Energy metabolites across virus-free, laboratory-infected and naturally Giardiavirus-infected Giardia duodenalis trophozoites

Three groups of Giardia duodenalis assemblage A trophozoites were compared using a targeted LC-MS/MS energy-metabolite panel. The groups were the virus-free WB isolate, the same WB isolate after laboratory infection with Giardiavirus, and a separate isolate that carries the virus naturally. Giardiavirus is a double-stranded RNA virus that persists in Giardia and is studied for its effects on parasite metabolism and virulence.

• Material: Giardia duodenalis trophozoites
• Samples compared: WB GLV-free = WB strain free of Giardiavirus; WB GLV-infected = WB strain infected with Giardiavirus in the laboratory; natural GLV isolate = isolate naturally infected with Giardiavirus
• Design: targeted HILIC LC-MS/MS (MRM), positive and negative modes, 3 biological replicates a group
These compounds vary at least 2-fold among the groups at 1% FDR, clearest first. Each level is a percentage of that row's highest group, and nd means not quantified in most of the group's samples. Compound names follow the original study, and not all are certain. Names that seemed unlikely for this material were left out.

| metabolite | WB GLV-free | WB GLV-infected | natural GLV isolate |
| --- | --- | --- | --- |
| Fructose 1,6-bisphosphate | 35 | 100 | 13 |
| 6-Phosphogluconic acid | 15 | 100 | 55 |
| Lysine | 100 | 30 | 68 |
| Aspartic acid | 100 | 33 | 97 |
| Argininosuccinic acid | 100 | 31 | 64 |
| Ribose 5-phosphate | 28 | 100 | 61 |
| Gluconic acid | 28 | 74 | 100 |
| Glutamine | 78 | 37 | 100 |
| UDP-N-acetylglucosamine | 100 | 38 | 34 |
| Erythrose 4-phosphate | 35 | 100 | 53 |
| Asparagine | 100 | 40 | 37 |
| Leucine | 100 | 42 | 96 |
| cAMP | 93 | 39 | 100 |

Pentose phosphate pathway intermediates (6-phosphogluconic acid, ribose 5-phosphate, erythrose 4-phosphate) and fructose 1,6-bisphosphate peak in the laboratory-infected WB line. Lysine, asparagine and UDP-N-acetylglucosamine are highest in the virus-free line. The naturally infected isolate is genetically distinct from WB, so its differences need not be due to the virus.